**Metabolites and lipids in normal right colon tissue from colorectal cancer patients (reversed-phase LC-MS, positive mode)**

Normal right-sided colon was collected at surgery from patients with tubular or mucinous adenocarcinoma of the right colon. Methanol extracts were profiled by reversed-phase LC-MS in positive ion mode.

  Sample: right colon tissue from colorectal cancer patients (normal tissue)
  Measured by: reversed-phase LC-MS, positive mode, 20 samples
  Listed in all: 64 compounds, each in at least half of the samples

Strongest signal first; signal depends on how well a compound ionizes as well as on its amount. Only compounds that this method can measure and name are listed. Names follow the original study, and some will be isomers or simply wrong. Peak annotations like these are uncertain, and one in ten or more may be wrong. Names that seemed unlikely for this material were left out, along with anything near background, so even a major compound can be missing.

  CAR 2:0
  LPC 16:0
  Phenylalanine
  Isoleucine
  CAR 4:0
  LPC 18:0
  CAR 18:1
  LPC 18:1
  Spermidine
  LPC 18:2
  Ala-Ile
  Guanosine
  CAR 18:2
  PC 36:3
  PC 34:1
  CAR 16:1
  Uric acid
  CAR 14:0
  2-Aminoadipic acid
  LPE 18:2
  Histamine
  Sphinganine
  CAR 5:0;OH
  CAR 12:0
  CAR 14:1
  PC 38:6
  CAR 8:0
  Creatine
  PC 34:3
  CAR 16:0;OH
  CAR 18:1;OH
  Alanine
  Gly-Tyr
  Adenine
  PC 32:1
  LPC 16:1
  CAR 6:0
  CAR 18:3
  4-Guanidinobutanoic acid
  Thr-Pro
  PC 36:1
  N1-Acetylspermine
  CAR 17:0
  Gly-Val
  IMP
  Gly-Met
  Ser-Met
  LPE 16:1
  Asn-Val
  ADMA
  Glu-Ala
  CAR 16:1;OH
  Urocanic acid
  2-Aminobutyric acid or 2-Aminoisobutyric acid
  Ala-Pro
  Ala-Leu
  Indole-3-acetamide
  5'-Methylthioadenosine
  Cer 18:0;O2/18:0
  N-Formylkynurenine
  N-Acetylputrescine
  1-Methylguanine
  Leu-Pro
  N-Acetylserotonin

Acetylcarnitine ranks first, ahead of lysophosphatidylcholine 16:0, phenylalanine, isoleucine and butyrylcarnitine. Acylcarnitines of many chain lengths and several phosphatidylcholines and lysophospholipids make up much of the remaining list. Resected colon includes blood and the muscular wall as well as mucosa.